Polar metabolites across human whole blood, plasma and red blood cells (positive-mode HILIC LC-MS)

Venous blood was drawn into heparin tubes from healthy adult volunteers after an overnight fast. Part of each sample was quenched at once in cold methanol as whole blood, and the rest was centrifuged at low speed to separate plasma from red blood cells before quenching. Polar metabolites were extracted, filtered free of protein and measured by hydrophilic-interaction liquid chromatography on an Orbitrap mass spectrometer in positive ion mode.

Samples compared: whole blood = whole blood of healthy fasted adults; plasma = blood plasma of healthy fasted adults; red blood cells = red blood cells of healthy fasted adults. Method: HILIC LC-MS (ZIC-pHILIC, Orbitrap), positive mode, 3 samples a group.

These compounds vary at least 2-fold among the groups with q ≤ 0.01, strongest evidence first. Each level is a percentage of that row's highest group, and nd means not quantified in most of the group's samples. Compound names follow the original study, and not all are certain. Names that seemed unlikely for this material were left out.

| name | whole blood | plasma | red blood cells |
| --- | --- | --- | --- |
| Glutathione disulfide | 17 | <1 | 100 |
| Ophthalmic acid | 12 | <1 | 100 |
| NADP+ | 13 | <1 | 100 |
| S-Methylergothioneine | 83 | 1 | 100 |
| ATP | 25 | 2 | 100 |
| NAD+ | 20 | 3 | 100 |
| AMP | 16 | 3 | 100 |
| ADP | 13 | 3 | 100 |
| Nicotinamide | 58 | 5 | 100 |
| Adenosine | 7 | 100 | 6 |
| Ergothioneine | 84 | 5 | 100 |
| N-Acetylglucosamine | 82 | 9 | 100 |
| Hercynine | 69 | 13 | 100 |
| CAR 3:0 | 66 | 16 | 100 |

Adenine nucleotides (ATP, ADP, AMP), the cofactors NAD+ and NADP+, glutathione disulfide and ophthalmic acid all peak in red cells, as do ergothioneine and its relatives hercynine and S-methylergothioneine. Adenosine is the exception and peaks in plasma. Red cells and plasma sat for 15 minutes at room temperature during centrifugation, while whole blood was quenched at once, so redox-sensitive compounds such as glutathione disulfide may partly reflect handling.